7-HDoHE

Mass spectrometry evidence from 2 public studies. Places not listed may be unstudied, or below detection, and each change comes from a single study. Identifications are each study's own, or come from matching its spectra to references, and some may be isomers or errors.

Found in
  colon (Mus musculus) — 1 study
  bronchoalveolar lavage fluid (Mus musculus) — 1 study
  bronchoalveolar lavage fluid (Mus musculus with Influenza A virus) — 1 study

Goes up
  influenza PR8 infection (19 days) vs mock (PBS, 19 days), in bronchoalveolar lavage fluid of C57BL/6 mice: 4.3× (n=4)
  influenza PR8 infection (6 days) vs mock (PBS, 19 days), in bronchoalveolar lavage fluid of C57BL/6 mice: 20× (n=4)
  influenza PR8 infection (9 days) vs mock (PBS, 19 days), in bronchoalveolar lavage fluid of C57BL/6 mice: 20× (n=4)
  influenza PR8 infection (11 days) vs mock (PBS, 19 days), in bronchoalveolar lavage fluid of C57BL/6 mice: 17× (n=4)
  influenza PR8 infection (13 days) vs mock (PBS, 19 days), in bronchoalveolar lavage fluid of C57BL/6 mice: 8× (n=3)
  influenza PR8 infection (day 3) vs PBS mock, in bronchoalveolar lavage fluid of C57BL/6 mice: 3.2× (n=5)
  influenza PR8 infection (day 6) vs PBS mock, in bronchoalveolar lavage fluid of C57BL/6 mice: 7.3× (n=5)
  influenza PR8 infection (day 9) vs PBS mock, in bronchoalveolar lavage fluid of C57BL/6 mice: 12× (n=5)
  influenza PR8 infection (day 11) vs PBS mock (day 11), in bronchoalveolar lavage fluid of C57BL/6 mice: 5.4× (n=5)